Parabacteroides distasonis NSP007 culture supernatant after 24 h growth in BHI, live versus heat-killed inoculum (negative-mode LC-MS)

Parabacteroides distasonis is a gut commensal anaerobe. Strain NSP007, isolated from human faeces, was grown anaerobically for 24 h in brain heart infusion broth supplemented with cysteine, hemin and vitamin K1. Control broth received the same volume of heat-killed cells, so differences between the two supernatants reflect what the living bacteria take up from or release into the medium. The study links this strain's secreted metabolites, especially nicotinic acid, to improved gut barrier function and insulin sensitivity in mice.

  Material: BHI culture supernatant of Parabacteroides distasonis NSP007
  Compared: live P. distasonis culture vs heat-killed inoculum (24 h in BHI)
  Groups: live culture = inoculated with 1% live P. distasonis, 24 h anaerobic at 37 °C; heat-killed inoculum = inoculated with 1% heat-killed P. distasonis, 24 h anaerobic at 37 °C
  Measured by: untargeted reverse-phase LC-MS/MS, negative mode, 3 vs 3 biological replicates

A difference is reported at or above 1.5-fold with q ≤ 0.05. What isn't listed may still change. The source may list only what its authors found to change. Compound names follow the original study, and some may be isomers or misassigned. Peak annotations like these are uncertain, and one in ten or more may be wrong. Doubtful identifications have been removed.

Of 6 compounds compared, 3 were higher and 3 lower in “live culture” than in “heat-killed inoculum”.

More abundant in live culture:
metabolite	fold_change	q
Xanthine	4.6x	0.0002
Glutamine	3x	0.004
N-Acetylaspartic acid	1.5x	0.02

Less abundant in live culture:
molecule	fold_change	q
cAMP	45x	0.0002
Deoxyguanosine	3.2x	0.0002
Aspartic acid	2.6x	0.001

Half of the differences involve purine compounds. cAMP and deoxyguanosine are lower in the live culture and xanthine is higher, a pattern that fits growing bacteria taking up nucleotides and nucleosides from the rich broth and breaking down purines. Only annotated metabolites that passed a strict test are listed, so this is not a full survey of the medium.